## TG 16:0_36:5

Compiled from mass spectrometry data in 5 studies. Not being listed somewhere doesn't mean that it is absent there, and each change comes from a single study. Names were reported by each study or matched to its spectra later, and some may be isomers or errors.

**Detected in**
• 786-O xenograft tumor (Homo sapiens with Mus musculus) [1 study]
• blood serum (Homo sapiens) [1 study]
• blood plasma (Homo sapiens) [1 study]
• breast cancer cell lines (Homo sapiens) [1 study]
• EO771 cells (Mus musculus) [1 study]

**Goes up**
• palmitoleic acid (5 µM, 2 days) vs DMSO, in mouse EO771 breast cancer cells: 1.7-fold (n=3)